## Goat ovary small molecules at two months of age compared with newborns (positive-ion LC-MS)

Whole ovaries from female Jining Gray goats aged two months were compared with ovaries from goats a few days old. Extracts were profiled by reverse-phase LC-MS in positive ion mode. In this breed, two months is around the onset of puberty. Over the same period the young goat moves from milk to solid feed, and its gut microbial community develops.

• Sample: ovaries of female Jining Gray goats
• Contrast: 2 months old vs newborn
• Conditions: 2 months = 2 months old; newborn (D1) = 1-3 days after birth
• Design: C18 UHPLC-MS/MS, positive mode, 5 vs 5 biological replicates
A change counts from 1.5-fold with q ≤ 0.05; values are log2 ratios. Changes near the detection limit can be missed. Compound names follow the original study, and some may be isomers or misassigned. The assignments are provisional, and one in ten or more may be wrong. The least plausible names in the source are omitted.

Of 149 compounds compared, 11 were higher and 13 lower in “2 months” than in “newborn (D1)”.

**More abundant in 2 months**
Hippuric acid: +3.1, 5/5 agree; Phenylacetylglycine: +2.8, 5/5 agree; Cystine: +2.2, 5/5 agree; 1-Methylhistidine: +2.0, 5/5 agree; CAR 18:0: +1.5, 5/5 agree; 5-Hydroxylysine: +1.0, 5/5 agree; N-Acetylornithine: +0.9, 5/5 agree; N-Acetylgalactosamine: +0.7, 5/5 agree; Thiamine: +0.7, 5/5 agree; Cysteine-glutathione disulfide: +0.7, 5/5 agree; CAR 16:0: +0.6, 5/5 agree.

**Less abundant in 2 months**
Cys-Gly: -2.7, 5/5 agree; Ala-Ile: -2.0, 5/5 agree; Ala-Leu: -2.0, 5/5 agree; Val-Phe: -1.8, 5/5 agree; Ala-Lys: -1.8, 5/5 agree; NMN: -1.6, 5/5 agree; Phosphocholine: -1.5, 5/5 agree; Glutathione: -1.3, 5/5 agree; Leu-Pro: -1.1, 5/5 agree; Biliverdin: -1.0, 5/5 agree; CAR 10:0: -0.9, 5/5 agree; NAD+: -0.8, 5/5 agree; CAR 10:1: -0.7, 5/5 agree.

The largest increases are hippuric acid and phenylacetylglycine, glycine conjugates of microbial metabolites that arrive through the circulation. This fits the developing gut flora rather than an ovarian process. Several dipeptides, Cys-Gly, glutathione, NMN and NAD+ are lower at two months. Whole ovaries contain blood, so circulating metabolites contribute to the differences.